Metabolites in Alexandrium pacificum cells, positive-ion reverse-phase LC-MS

Alexandrium pacificum is a bloom-forming marine dinoflagellate known for producing paralytic shellfish toxins. These cells come from cultures grown without added microbes, the controls in a study testing an algicidal fungus–bacterium mixture against the alga. Log-phase cells were pelleted, washed in phosphate-buffered saline and extracted with methanol–water. Extracts were analysed by untargeted reverse-phase LC-MS in positive ion mode.

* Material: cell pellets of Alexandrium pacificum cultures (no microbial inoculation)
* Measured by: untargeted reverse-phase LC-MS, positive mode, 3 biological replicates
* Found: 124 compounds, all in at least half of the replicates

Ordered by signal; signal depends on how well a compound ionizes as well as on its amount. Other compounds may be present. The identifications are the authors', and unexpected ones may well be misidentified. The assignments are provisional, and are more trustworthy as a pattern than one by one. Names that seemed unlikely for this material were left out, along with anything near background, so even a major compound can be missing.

Deoxyguanosine; Leu-Pro; Isoleucine; Leu-Arg; Leu-Val; Val-Ile; Leu-Ile; Lys-Ile; Phe-Ile; Val-Val; Ala-Pro; Valine; Val-Phe; Phe-Pro; Ala-Ile; Ile-Arg; Deoxyadenosine; Methionine; Thr-Leu; Leu-Ser; Asp-Leu; 1-Methyladenosine; Leu-Thr; Ile-Lys; Nicotinic acid; Pro-Pro; Phe-Val.
Phe-Asp; Ile-Ser; Phe-Glu; Val-Gln; Thr-Pro; Leu-Gly; Val-Thr; Ile-Thr; Pro-Ala; MG 18:1; Phe-Ala; Phe-Gly; Ala-Phe; Ala-Val; Pyroglutamic acid; Met-Pro; Thr-Phe; Phe-Ser; N6-Methyladenosine; Uracil; Lys-Phe; Val-Met; Ile-Met; Hypoxanthine; Ser-Pro; Cytidine; Phe-Lys.
Phe-Phe; Proline; Val-Gly; Ser-Ile; Tyr-Val; Leu-Phe or Ile-Phe; Met-Gln; Tyr-Pro; Glutathione disulfide; Riboflavin; Pro-Asp; Ser-Met; Ile-Tyr; Tyr-Leu; 5'-Methylthioadenosine; Trp-Pro; Val-Lys; Betaine; Met-Thr; Spermidine; Leu-Asp; Phe-Met; Met-Asp; Lys-Met; Tryptophan; Pro-Lys; Trp-Ala.
Deoxycytidine; Met-Phe; Arginine; Tyr-Asp; CMP; Trp-Glu; Pantothenic acid; Val-Asn; Thr-Tyr; Val-His; Glycerol; Lys-Tyr; Tyr-Thr; Lys-Ser; Ala-Tyr; Phe-Tyr; Tyr-Gln; Thr-Glu; Kynurenine; Trp-Asp; Trp-Val; Trp-Ile; AMP; Tyr-Phe; dAMP; Trp-Leu; Tyr-Met.
Loliolide; Dimethylsulfoniopropionate; LPE 18:1; Glutamine; Thymidine; Val-Trp; Ile-Trp; FMN; UMP; Trp-Thr; GABA; Phe-Trp; Trp-Phe; Glycine; Gln-Trp; Thr-Trp.

Deoxyguanosine is the strongest signal, followed by branched-chain amino acids (isoleucine, valine) and many short hydrophobic dipeptides. Further down, dimethylsulfoniopropionate (an osmolyte typical of dinoflagellates), glycine betaine, spermidine and loliolide (a carotenoid breakdown product common in algae) are detected. Ionization efficiency differs widely between compound classes, so the ranking is only a rough guide to relative amounts.